## cis-3,4-Methyleneheptanoylcarnitine

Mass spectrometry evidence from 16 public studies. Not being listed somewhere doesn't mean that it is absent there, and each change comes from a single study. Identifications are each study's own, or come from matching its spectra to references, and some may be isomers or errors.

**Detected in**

  blood plasma (Homo sapiens); 5 studies
  blood serum (Homo sapiens); 2 studies
  breast milk (Homo sapiens); 2 studies
  blood serum (Mus musculus); 2 studies
  urine (Homo sapiens); 1 study
  colostrum (Homo sapiens); 1 study
  patient-derived xenograft tumor (Homo sapiens with Mus musculus); 1 study
  meconium (Homo sapiens); 1 study
  feces (Homo sapiens); 1 study
  pancreas (Homo sapiens); 1 study
  gastrocnemius muscle (Mus musculus); 1 study
  blood plasma (Mus musculus); 1 study

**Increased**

  urine (spot and 24-h) of adults in an inpatient feeding trial | ultra-processed diet vs unprocessed diet (2 weeks each, crossover) | 2-fold (n=20)